## Metabolites in fasting blood plasma of healthy adults, negative-ion LC-MS

Fasting venous plasma was collected from healthy adults who served as controls in a study of Parkinson's disease. Metabolites were extracted with acetonitrile and methanol and profiled by reverse-phase liquid chromatography with high-resolution mass spectrometry in negative ion mode. Identities come from database matching, so names are putative.

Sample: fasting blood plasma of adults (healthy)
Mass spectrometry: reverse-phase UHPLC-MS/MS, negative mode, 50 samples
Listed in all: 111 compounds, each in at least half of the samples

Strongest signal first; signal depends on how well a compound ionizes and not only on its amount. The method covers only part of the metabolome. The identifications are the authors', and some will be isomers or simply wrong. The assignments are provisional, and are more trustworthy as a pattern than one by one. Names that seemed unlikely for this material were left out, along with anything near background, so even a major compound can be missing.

PC 18:0_18:2
LPC 16:0
PC 16:0_22:6
LPC
LPC 18:2
Phenol sulfate
Citric acid
LPC 18:1
LPC 20:4
p-Cresol sulfate
SM 34:2;O2
Uric acid
LPE 18:0
Dehydroepiandrosterone sulfate
LPE 18:2
Indoxyl sulfate
LPE 16:0
3-Methyl-2-oxovaleric acid
Cortisol
LPE 22:6
Glycodeoxycholic acid
LPE 18:1
LPC 17:0
Ketoleucine
SM 16:1;O2/16:0
PC P-16:0_18:1
PE 16:0_22:6
Phenylacetylglutamine
LPE P-18:0
LPC 18:3
LPC O-16:0
PC O-16:0_22:6
SM 33:1;O2
Phenylalanine
LPE P-18:1
Tyrosine
SM 32:2;O2
PC O-16:0p_22:6
LPC 15:0
Cer 18:1;O2/16:0
Glycocholic acid
Glucose
Cortisone
Glutamine
Malic acid
Glutamic acid
Indolelactic acid
Threonic acid
4-Hydroxyphenyllactic acid
4-Ethylphenyl sulfate
2-Oxoglutaric acid
LPC 22:4
Azelaic acid
Pregnenolone sulfate
gamma-Glu-Leu
PE 16:0_22:5
Succinic acid
12,13-DiHOME
Guaiacol sulfate
Deoxycholic acid
Histidine
Citrulline
3-(3-Hydroxyphenyl)propanoic acid
LPE 22:4
Pantothenic acid
LPC O-18:0
Glyceric acid
gamma-Glu-Phe
Sebacic acid
9-HODE
N-Acetylphenylalanine
Hexadecanedioic acid
Suberic acid
Xanthine
Glutaric acid
CAR 18:2
N-Acetylleucine
Theophylline
4-Hydroxyphenylacetic acid sulfate
Pseudouridine
Myristoylglycine
CAR 18:1
3-Phosphoglyceric acid
5-Acetamidovaleric acid
N-Formylmethionine
Threonine
3,7-Dihydroxycholanoic acid
N-Acetylmethionine
PE 16:0_20:5
N-Lactoyl-phenylalanine
N-Acetylglutamic acid
Caffeic acid
4-Sulfooxybenzoic acid
Leu-Leu
4-Acetamidobutanoic acid
Hypoxanthine
N4-Acetylcytidine
Serine
Fumaric acid
Kynurenine
Adipic acid
1-Methyluric acid
Inosine
2-Hydroxyphenylacetic acid
2-Methylguanosine
Caprylic acid
Isovalerylglycine
3-Hydroxybenzoic acid
2-Furoylglycine
Dihydroferulic acid 4-O-sulfate
3-[4-Methoxy-3-(sulfooxy)phenyl]propanoic acid

Phosphatidylcholines and lysophosphatidylcholines give the strongest signals, as expected for plasma lipoproteins analysed by electrospray. Gut-microbial co-metabolites such as phenol sulfate, p-cresol sulfate and indoxyl sulfate rank high alongside urate, citrate and the adrenal steroids DHEA sulfate and cortisol. Theophylline most likely comes from dietary caffeine.